Title: Deoxyguanosine

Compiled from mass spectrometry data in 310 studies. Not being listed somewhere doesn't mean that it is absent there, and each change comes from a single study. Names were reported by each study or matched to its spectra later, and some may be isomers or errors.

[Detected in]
• feces (Mus musculus)	49 studies
• feces (Homo sapiens)	27 studies
• liver (Mus musculus)	14 studies
• colon contents (Mus musculus)	10 studies
• cecal contents (Mus musculus)	9 studies
• rumen fluid (Bos taurus)	7 studies
• blood serum (Mus musculus)	6 studies
• cecal contents (Gallus gallus)	5 studies
• intestinal contents (Mus musculus)	4 studies
• feces (Bos taurus)	3 studies
• urine (Homo sapiens)	3 studies
• rectal contents (Bos taurus)	2 studies
• intestinal contents (Cyprinus carpio)	2 studies
• cultured cells (Escherichia coli)	2 studies
• root (Glycine max)	2 studies
• HEK293 cells (Homo sapiens)	2 studies
• AGS cells (Homo sapiens)	2 studies
• cultured cells (Klebsiella pneumoniae)	2 studies
• intestinal contents (Larimichthys crocea)	2 studies
• colon (Mus musculus)	2 studies
• brain (Mus musculus)	2 studies
• heart (Mus musculus)	2 studies
• cecal contents (Rattus norvegicus)	2 studies
• esophagus (Rattus norvegicus)	2 studies
• feces (Rattus norvegicus)	2 studies
• cultured cells (Staphylococcus aureus)	2 studies
• cultured cells (Acidithiobacillus ferrooxidans)	1 study
• mycelium (Acrophialophora levis)	1 study
• coral fragment (Acropora digitifera)	1 study
• intestinal contents (Acrossocheilus fasciatus)	1 study
• salivary gland (Aedes aegypti)	1 study
• cultured cells (Alexandrium pacificum)	1 study
• jejunal contents (Anas platyrhynchos)	1 study
• skin (Anas platyrhynchos)	1 study
• feces (Andrias davidianus)	1 study
• embryo (Anopheles gambiae)	1 study
• hindgut (Apis mellifera)	1 study
• abdomen (Apis mellifera)	1 study
• liver (Aquarana catesbeiana)	1 study
• whole plant (Arabidopsis thaliana)	1 study
• cell suspension culture (Arabidopsis thaliana)	1 study
• mycelium (Aspergillus fumigatus)	1 study
• polyp (Aurelia coerulea)	1 study
• polyp (Aurelia coerulea with Bacillus paramycoides)	1 study
• fruiting body (Auricularia heimuer)	1 study
• coelomic fluid (Azumapecten farreri)	1 study
• midgut (Bombyx mori)	1 study
• whole larva (Bombyx mori)	1 study
• rumen fluid (Bos grunniens)	1 study
• jejunal contents (Bos taurus)	1 study
• leaf (Camellia sinensis)	1 study
• cultured cells (Candida albicans)	1 study
• skeletal muscle (Capra hircus)	1 study
• rectal contents (Capra hircus)	1 study
• rumen fluid (Capra hircus)	1 study
• feces (Capra hircus)	1 study
• ovary (Capra hircus)	1 study
• uterus (Capra hircus)	1 study
• antler tip mesenchyme (Cervus nippon)	1 study
• cultured cells (Chaetoceros affinis)	1 study
• seed (Chenopodium quinoa)	1 study
• cultured cells (Chromochloris zofingiensis)	1 study
• whole body (Drosophila melanogaster)	1 study
• liver (Eleutheronema tetradactylum)	1 study
• intestine (Eleutheronema tetradactylum)	1 study
• epidermis (Epinephelus fuscoguttatus x Epinephelus lanceolatus)	1 study
• feces (Felis catus)	1 study
• ileal contents (Gallus gallus)	1 study
• blood plasma (Gallus gallus)	1 study
• blood plasma (Gallus gallus with Mycoplasma synoviae)	1 study
• blood serum (Gallus gallus)	1 study
• jejunal contents (Gallus gallus)	1 study
• feces (Gallus gallus)	1 study
• subcutaneous adipose tissue (Gallus gallus domesticus)	1 study
• mycelium (Glomerella cingulata)	1 study
• leaf (Glycine max)	1 study
• seed (Glycine max)	1 study
• stem (Glycine max)	1 study
• cultured cells (Hannaella zeae)	1 study
• NCI-H28 cells (Homo sapiens)	1 study
• vagina (Homo sapiens)	1 study
• H1792 cells (Homo sapiens)	1 study
• bronchoalveolar lavage fluid (Homo sapiens)	1 study
• HK-2 cells (Homo sapiens)	1 study
• THLE-2 cells (Homo sapiens)	1 study
• AGS cells (Homo sapiens with Helicobacter pylori)	1 study
• AGS cells (Homo sapiens with Helicobacter pylori with Latilactobacillus sakei)	1 study
• A2780/DDP cells (Homo sapiens)	1 study
• bronchial epithelial lining fluid (Homo sapiens)	1 study
• sputum (Homo sapiens)	1 study
• Ramos cells (Homo sapiens)	1 study
• PC-3M cells (Homo sapiens)	1 study
• patient-derived xenograft tumor (Homo sapiens with Mus musculus)	1 study
• breast tumor (Homo sapiens)	1 study
• meconium (Homo sapiens)	1 study
• MCF-7 cells (Homo sapiens)	1 study
• MDA-MB-231 cells (Homo sapiens)	1 study
• glioblastoma xenograft (Homo sapiens with Mus musculus)	1 study
• ascending aorta (Homo sapiens)	1 study
• THP-1 cells (Homo sapiens)	1 study
• pancreas (Homo sapiens)	1 study
• Panc 10.05 cells (Homo sapiens)	1 study
• ISE6 cells (Ixodes scapularis)	1 study
• ISE6 cells (Ixodes scapularis with Anaplasma phagocytophilum)	1 study
• ISE6 cells (Ixodes scapularis with Borrelia burgdorferi)	1 study
• ISE6 cells (Ixodes scapularis with Rickettsia buchneri)	1 study
• bud (Lycium barbarum)	1 study
• seed (Medicago truncatula)	1 study
• hippocampus (Mus musculus)	1 study
• duodenal contents (Mus musculus)	1 study
• jejunal contents (Mus musculus)	1 study
• ileal contents (Mus musculus)	1 study
• feces (Mus musculus with Romboutsia ilealis)	1 study
• feces (Mus musculus with Chlamydia muridarum)	1 study
• B16 cells (Mus musculus)	1 study
• bone marrow-derived dendritic cells (Mus musculus)	1 study
• feces (Mus musculus with Rhizopus microsporus)	1 study
• hepatocellular carcinoma (Mus musculus)	1 study
• jejunum (Mus musculus)	1 study
• medial prefrontal cortex (Mus musculus)	1 study
• MSIE cells (Mus musculus)	1 study
• feces (Mus musculus with Saccharomyces boulardii)	1 study
• gastrocnemius muscle (Mus musculus)	1 study
• intestine (Mus musculus)	1 study
• liver tumor (Mus musculus)	1 study
• blood plasma (Mus musculus)	1 study
• colonic contents (Mus musculus)	1 study
• gut contents (Mus musculus)	1 study
• intestinal contents (Mus musculus with Escherichia coli)	1 study
• stomach (Mus musculus)	1 study
• NIH-3T3 cells (Mus musculus)	1 study
• embryonic stem cells (Mus musculus)	1 study
• placenta (Mus musculus)	1 study
• cerebral cortex (Mus musculus)	1 study
• quadriceps muscle (Mus musculus)	1 study
• embryonic fibroblasts (Mus musculus)	1 study
• peritoneal macrophages (Mus musculus)	1 study
• bone marrow stromal cells (Mus musculus)	1 study
• bone marrow monocytes (Mus musculus)	1 study
• cultured cells (Nostoc sp.)	1 study
• liver (Oncorhynchus mykiss)	1 study
• blood serum (Oreochromis niloticus)	1 study
• longissimus dorsi muscle (Oryctolagus cuniculus)	1 study
• rumen fluid (Ovis aries)	1 study
• colonic contents (Ovis aries)	1 study
• feces (Ovis aries)	1 study
• rumen contents (Ovis aries)	1 study
• longissimus dorsi muscle (Ovis aries)	1 study
• gill (Penaeus vannamei)	1 study
• hepatopancreas (Penaeus vannamei)	1 study
• cultured cells (Prochlorococcus marinus)	1 study
• cultured cells (Proteus mirabilis)	1 study
• cultured cells (Prymnesium polylepis)	1 study
• cultured cells (Pseudomonas protegens)	1 study
• blood serum (Rattus norvegicus)	1 study
• liver (Rattus norvegicus)	1 study
• colon (Rattus norvegicus)	1 study
• kidney (Rattus norvegicus)	1 study
• intestinal contents (Rattus norvegicus)	1 study
• urine (Rattus norvegicus)	1 study
• feces (Rhinolophus ferrumequinum)	1 study
• cultured cells (Saccharomyces cerevisiae)	1 study
• gill (Scapharca subcrenata)	1 study
• shoot (Secale cereale)	1 study
• intestine (Seriola dumerili)	1 study
• intestinal contents (Siniperca chuatsi)	1 study
• root (Sorghum bicolor)	1 study
• cultured cells (Streptococcus pneumoniae)	1 study
• cultured cells (Streptomyces clavuligerus)	1 study
• cultured cells (Streptomyces coelicolor)	1 study
• blood serum (Sus scrofa)	1 study
• feces (Sus scrofa)	1 study
• cervix (Sus scrofa)	1 study
• colon contents (Sus scrofa)	1 study
• heart (Sus scrofa)	1 study
• jejunal contents (Sus scrofa)	1 study
• IPEC-J2 cells (Sus scrofa)	1 study
• IPEC-J2 cells (Sus scrofa with Porcine epidemic diarrhea virus)	1 study
• IPEC-J2 cells (Sus scrofa with Rotavirus A)	1 study
• IPEC-J2 cells (Sus scrofa with Rotavirus A with Porcine epidemic diarrhea virus)	1 study
• cultured cells (Synechococcus sp.)	1 study
• feces (Taeniopygia guttata)	1 study
• cultured cells (Tetraselmis chuii)	1 study
• larva (Thitarodes xiaojinensis with Ophiocordyceps sinensis)	1 study
• feces (Trachemys scripta elegans)	1 study
• anther (Triticum aestivum with Fusarium graminearum)	1 study
• grain (Triticum aestivum)	1 study
• leaf (Vitis vinifera)	1 study
• rhizosphere soil (microbial community with Toona sinensis)	1 study
• rhizosphere soil (microbial community with Vernicia fordii)	1 study
• rhizosphere soil (microbial community with Cornus wilsoniana)	1 study
• rhizosphere soil (microbial community)	1 study
• salt marsh sediment (microbial community)	1 study
• rhizosphere soil (microbial community with Salix matsudana)	1 study
• aerobic granular sludge (microbial community)	1 study
• forest soil (microbial community)	1 study
• anaerobic microcosm (microbial community)	1 study
• agricultural soil (microbial community)	1 study
• compost (microbial community with Agaricus bisporus)	1 study
• supragingival dental plaque (microbial community with Homo sapiens)	1 study
• rhizosphere soil (microbial community with Glycine max)	1 study

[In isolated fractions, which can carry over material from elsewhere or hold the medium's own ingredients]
• cultured cells, culture medium (Aspergillus fumigatus)	1 study
• cultured cells, culture medium (Bacillus sp. HC-1)	1 study
• duodenum, mucus (Camelus bactrianus)	1 study
• jejunum, mucus (Camelus bactrianus)	1 study
• ileum, mucus (Camelus bactrianus)	1 study
• flower, culture medium (Dendrobium officinale)	1 study
• cultured cells, culture medium (Enterococcus faecium)	1 study
• cultured cells, culture medium (Gordonia sp. HAEJ-1)	1 study
• cultured cells, culture medium (Leucobacter sp. HA-1 with Bacillus sp. HC-1)	1 study
• cultured cells, culture medium (Leucobacter sp. HA-1 with Gordonia sp. HAEJ-1)	1 study
• root, root exudates (Musa acuminata)	1 study
• cultured cells, culture medium (Pseudarthrobacter oxydans)	1 study
• cultured cells, extracellular vesicles (Shewanella oneidensis)	1 study
• cultured cells, culture medium (Streptomyces sp. HU2014)	1 study
• biological soil crust, soil water (microbial community)	1 study

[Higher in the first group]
• DFMO vs untreated — mouse B16 melanoma cells — 3.8-fold (n=7)
• intestinal Muc2 knockout vs wild type, both with cerulein-induced acute pancreatitis — cecal contents of mice — 1.9-fold (n=5)
• DSS-induced colitis vs healthy control — colon tissue of male C57BL/6 mice — 5.4-fold (n=6)
• phosphorus stress vs nutrient replete — cultured cells of the coccolithophore Gephyrocapsa oceanica RCC1303 — 9-fold (n=3)
• nitrogen stress vs nutrient replete — cultured cells of the raphidophyte Heterosigma akashiwo CCMP2393 — 1.8-fold (n=3)
• phosphorus stress vs nutrient replete — cultured cells of the raphidophyte Heterosigma akashiwo CCMP2393 — 2.6-fold (n=3)
• pooled human serum (2 h) vs RPMI 1640 medium, strain AJ218 — cells of Klebsiella pneumoniae clinical isolate AJ218 — 2.1-fold (n=6)
• spxB mutant vs wild type — Streptococcus pneumoniae D39 cells grown in chemically defined medium — 1.8-fold (n=6)
• antibiotic treatment vs untreated — feces of female C57BL/6J mice — 2.2-fold (n=8)
• podophyllotoxin (20 mg/kg/day) vs control — kidney of Sprague-Dawley rats — 3.2-fold (n=7)
• 2 mM butyrate (2 days) vs untreated — immortalized mouse small intestinal epithelial (MSIE) cells — 2.1-fold (n=4)
• Hi-MYC vs wild type, both on control diet — dorsolateral prostate lobes of 24-week-old FVB mice — quantified only in Hi-MYC control diet (n=6)
• Hi-MYC vs wild type, both on high-fat diet — dorsolateral prostate lobes of 24-week-old FVB mice — quantified only in Hi-MYC high-fat diet (n=6)
• low-rate biogas slurry (250 m3/ha/yr) vs untreated — rhizosphere soil of poplar plantations — 2.2-fold (n=3)
• high-protein low-oil substitution line vs Suinong14 — seeds of Glycine max at late maturity (100 days) — 2.5-fold (n=6)

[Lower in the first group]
• cisplatin (10 µM, 24 h) vs control — cisplatin-resistant human A2780/DDP ovarian cancer cells — 2.2-fold (n=3)
• manganese stress vs untreated — Streptococcus pneumoniae D39 cells grown in chemically defined medium — 1.8-fold (n=6)
• tylosin-selected macrolide-resistant strain vs sensitive parent strain — Streptococcus suis ATCC 700794 cells grown in Todd-Hewitt broth to exponential phase — 3.8-fold (n=6)
• live P. distasonis culture vs heat-killed inoculum (24 h in BHI) — BHI culture supernatant of Parabacteroides distasonis NSP007 — 3.2-fold (n=3)
• E. coli-conditioned vs fresh DMEM/F12 medium — DMEM/F12 culture medium — 1200-fold (n=5)
• Pkm2 knockout (4-hydroxytamoxifen-induced Cre-ER) vs wild type — immortalized mouse embryonic fibroblasts (Pkm2 floxed, Cre-ER) — 2.7-fold (n=4)
• live vs heat-inactivated oral C. muridarum, day 7 — feces of female C57BL/6J mice — 34-fold (n=6)
• podophyllotoxin vs control — colonic feces of Sprague-Dawley rats — 1.9-fold (n=7)
• chronic unpredictable mild stress (4 weeks) vs unstressed control — hippocampus of male C57BL/6J mice — 1.6-fold (n=6)
• esca scorched leaves vs healthy vines — leaves of field-grown Vitis vinifera 'Malvasia Fina' vines — 6.2-fold (n=6)
• esca scorched vs chlorotic leaves — leaves of field-grown Vitis vinifera 'Malvasia Fina' vines — 4.1-fold (n=6)
• postnatal day 56 vs postnatal day 21, vehicle-treated — liver of C57BL/6 mice — 2.6-fold (n=6)
• KMT9α siRNA knockdown vs control siRNA (72 h) — human PC-3M prostate cancer cells — 1.8-fold (n=6)